Val-Ile

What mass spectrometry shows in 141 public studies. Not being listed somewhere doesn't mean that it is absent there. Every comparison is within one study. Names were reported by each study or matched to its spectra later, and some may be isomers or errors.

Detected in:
- feces (Mus musculus) | 18 studies
- feces (Homo sapiens) | 9 studies
- colon contents (Mus musculus) | 6 studies
- liver (Mus musculus) | 6 studies
- feces (Rattus norvegicus) | 4 studies
- saliva (Homo sapiens) | 3 studies
- blood plasma (Homo sapiens) | 3 studies
- cecal contents (Mus musculus) | 3 studies
- leaf (Arabidopsis thaliana) | 2 studies
- liver (Eleutheronema tetradactylum) | 2 studies
- intestinal contents (Mus musculus) | 2 studies
- longissimus dorsi muscle (Ovis aries) | 2 studies
- cecal contents (Rattus norvegicus) | 2 studies
- biceps femoris muscle (Sus scrofa) | 2 studies
- intestinal contents (Acrossocheilus fasciatus) | 1 study
- cultured cells (Aeromonas veronii) | 1 study
- cultured cells (Alexandrium pacificum) | 1 study
- feces (Andrias davidianus) | 1 study
- whole body (Anopheles coluzzii with Plasmodium falciparum) | 1 study
- hindgut (Apis mellifera) | 1 study
- abdomen (Apis mellifera) | 1 study
- leaf (Arabidopsis thaliana with Botrytis cinerea) | 1 study
- whole plant (Arabidopsis thaliana) | 1 study
- leaf (Arabidopsis thaliana with Pseudomonas syringae) | 1 study
- polyp (Aurelia coerulea) | 1 study
- polyp (Aurelia coerulea with Bacillus paramycoides) | 1 study
- cultured cells (Bacillus siamensis) | 1 study
- inflorescence (Cannabis sativa) | 1 study
- skeletal muscle (Capra hircus) | 1 study
- rumen fluid (Capra hircus) | 1 study
- seed (Chenopodium album) | 1 study
- seed (Chenopodium formosanum) | 1 study
- seed (Chenopodium quinoa) | 1 study
- cultured cells (Chlorella sp.) | 1 study
- pistil (Clematis) | 1 study
- intestine (Ctenopharyngodon idella) | 1 study
- larva (Danio rerio) | 1 study
- tuber (Dioscorea polystachya) | 1 study
- gut (Eisenia fetida) | 1 study
- brain (Eleutheronema tetradactylum) | 1 study
- intestine (Eleutheronema tetradactylum) | 1 study
- biofilm (Enterococcus faecalis) | 1 study
- intestinal contents (Gallus gallus) | 1 study
- cecal contents (Gallus gallus) | 1 study
- jejunal contents (Gallus gallus) | 1 study
- subcutaneous adipose tissue (Gallus gallus domesticus) | 1 study
- cultured cells (Hannaella zeae) | 1 study
- T47D cells (Homo sapiens) | 1 study
- HepG2 cells (Homo sapiens) | 1 study
- bronchoalveolar lavage fluid (Homo sapiens) | 1 study
- stomach (Homo sapiens) | 1 study
- breast milk (Homo sapiens) | 1 study
- A549 cells (Homo sapiens) | 1 study
- A549 cells (Homo sapiens with Alphainfluenzavirus influenzae) | 1 study
- blood serum (Homo sapiens) | 1 study
- uterine fluid (Homo sapiens) | 1 study
- colorectum (Homo sapiens) | 1 study
- leaf (Kandelia obovata) | 1 study
- hepatopancreas (Macrobrachium rosenbergii) | 1 study
- cultured cells (Microcystis aeruginosa) | 1 study
- feces (Mus musculus with Romboutsia ilealis) | 1 study
- hippocampus (Mus musculus) | 1 study
- feces (Mus musculus with Rhizopus microsporus) | 1 study
- colon (Mus musculus) | 1 study
- colonic contents (Mus musculus) | 1 study
- intestinal contents (Mus musculus with Escherichia coli) | 1 study
- cultured cells (Nostoc sp.) | 1 study
- longissimus dorsi muscle (Oryctolagus cuniculus) | 1 study
- seedling shoot (Oryza sativa) | 1 study
- rumen fluid (Ovis aries) | 1 study
- feces (Ovis aries) | 1 study
- gill (Penaeus vannamei) | 1 study
- mycelium (Penicillium italicum) | 1 study
- hemolymph (Plagiodera versicolora) | 1 study
- leaf (Plantago lanceolata) | 1 study
- leaf (Populus deltoides) | 1 study
- phloem (Populus deltoides) | 1 study
- blood serum (Rattus norvegicus) | 1 study
- feces (Rhinolophus ferrumequinum) | 1 study
- intestine (Seriola dumerili) | 1 study
- midgut (Sesamia inferens) | 1 study
- liver (Silurus meridionalis) | 1 study
- intestinal contents (Siniperca chuatsi) | 1 study
- cultured cells (Streptomyces clavuligerus) | 1 study
- cultured cells (Streptomyces coelicolor) | 1 study
- feces (Sus scrofa) | 1 study
- cervix (Sus scrofa) | 1 study
- longissimus dorsi muscle (Sus scrofa) | 1 study
- feces (Trachemys scripta elegans) | 1 study
- fermented mung bean sour liquid (microbial community with Vigna radiata) | 1 study
- forest soil (microbial community) | 1 study
- facial skin (microbial community with Mus musculus) | 1 study

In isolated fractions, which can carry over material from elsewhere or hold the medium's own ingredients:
- cultured cells, culture medium (Akkermansia muciniphila) | 1 study
- cell suspension culture, soluble fraction (Arabidopsis thaliana) | 1 study
- cultured cells, culture medium (Enterococcus faecium) | 1 study
- Caco-2 cells, culture medium (Homo sapiens) | 1 study
- cultured cells, culture medium (Lacticaseibacillus rhamnosus) | 1 study
- cultured cells, outer membrane vesicles (Lactococcus lactis) | 1 study
- leaf surface, surface exudates (Lactuca sativa with Escherichia coli) | 1 study
- cultured cells, culture medium (Rhizopus microsporus) | 1 study
- cultured cells, extracellular vesicles (Shewanella oneidensis) | 1 study
- synthetic bacterial community culture, culture medium (microbial community) | 1 study

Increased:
- DSS-induced colitis vs healthy control [cecal contents of C57 mice]: 2.1-fold (n=8)
- tmRNA (ssrA) deletion vs wild type [Aeromonas veronii C4 cells]: 3.1-fold (n=6)
- ssrA (tmRNA) deletion vs wild type [Aeromonas veronii C4 cells]: 2.9-fold (n=6)
- uric acid (6400 µmol/L, 48 h) vs MRS medium alone [conditioned MRS medium of Lacticaseibacillus rhamnosus M2b cultures]: 1.6-fold (n=6)
- 1% mucin in drinking water (1 month) vs normal water [feces of male C57BL/6N mice]: 4-fold (n=5)
- 12 h vs 1 h of fermentation [mung bean sour liquid, a traditionally fermented food]: 2-fold (n=6)
- 24 h vs 1 h of fermentation [mung bean sour liquid, a traditionally fermented food]: 7.2-fold (n=6)
- ino80 mutant vs wild type, 6 h after Botrytis cinerea inoculation [leaves of 5-6-week-old Arabidopsis thaliana plants]: 1.8-fold (n=6)
- co-culture with Bacillus SG15 vs seawater, 32 days [polyps of the moon jellyfish Aurelia coerulea]: 1.7-fold (n=6)